# 1-Octen-3-ol

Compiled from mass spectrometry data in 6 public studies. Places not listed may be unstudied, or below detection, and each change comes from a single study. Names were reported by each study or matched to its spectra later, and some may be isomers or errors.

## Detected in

• berry (Vitis vinifera) [2 studies]
• fruit (Cucumis melo) [1 study]
• feces (Homo sapiens) [1 study]
• longissimus dorsi muscle (Oryctolagus cuniculus) [1 study]
• wine (Vitis vinifera with Saccharomyces cerevisiae) [1 study]

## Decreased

• deficit irrigation vs full irrigation of Merlot vines [wine microvinified from Vitis vinifera cv. Merlot grapes]: 1.6x (n=7)